## Metabolites detected in culture medium of human PANC-1 pancreatic cancer cells (negative-mode LC-MS)

Culture supernatant was collected from PANC-1 cells, a human pancreatic ductal adenocarcinoma line. The cells carried either a CRISPR knockout of GRPEL1 or a negative-control construct, and the samples are pooled here. GRPEL1 is a mitochondrial nucleotide exchange factor that helps the mitochondrial Hsp70 chaperone import and fold proteins. Conditioned medium holds both the original medium's ingredients and compounds that cells release or leave behind.

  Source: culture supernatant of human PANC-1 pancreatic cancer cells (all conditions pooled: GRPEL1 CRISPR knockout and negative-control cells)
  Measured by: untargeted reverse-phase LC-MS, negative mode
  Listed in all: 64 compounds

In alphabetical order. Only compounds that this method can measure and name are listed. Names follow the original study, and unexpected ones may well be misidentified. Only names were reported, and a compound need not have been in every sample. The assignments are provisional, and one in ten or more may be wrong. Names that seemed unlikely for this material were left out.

  13-HODE
  2'-Deoxyinosine
  2-Hydroxybutyric acid
  3-Phosphoglyceric acid
  4-Hydroxyphenylpyruvic acid
  5'-Methylthioadenosine
  Adenosine
  Adrenic acid
  Arginine
  Aspartic acid
  beta-Alanine
  Citric acid
  EPA
  FA 16:1
  FA 18:1
  FA 20:1
  FA 20:2
  FA 20:4
  FA 22:6
  Fumaric acid
  Glutaric acid
  Glutathione
  Glyceric acid
  Guanosine
  Heptadecanoic acid
  Hypoxanthine
  Isocitric acid
  Ketoleucine
  Leucine
  LPC 14:0
  LPC 16:0
  LPC 18:1
  LPC 18:2
  LPE 16:0
  LPE 18:0
  LPE 18:2
  LPE 20:4
  Lysine
  Mannose
  Methionine
  N-Acetylalanine
  N-Acetylaspartic acid
  Palmitic acid
  Pantothenic acid
  PC 16:0_18:0
  PC 16:0_18:2
  PC 16:0_20:4
  PC 18:0_18:1
  PE 16:0_18:1
  PE 16:0_20:4
  PE P-16:0/22:6
  PG 18:1_18:1
  Phenylalanine
  Phosphate
  PI 18:0
  Prostaglandin E2
  Pseudouridine
  Pyruvic acid
  S-Adenosylhomocysteine
  Succinic acid
  UDP-glucuronic acid
  UDP-N-acetylgalactosamine
  Xanthine
  Xanthosine

Negative-mode detection favours acidic compounds. The list includes TCA-cycle acids such as citrate, isocitrate, succinate and fumarate, purine breakdown products such as hypoxanthine, xanthine and xanthosine, and a range of free fatty acids and lysophospholipids. Prostaglandin E2 and nucleotide sugars such as UDP-glucuronic acid were also annotated; as with every name here, these come from an untargeted library search.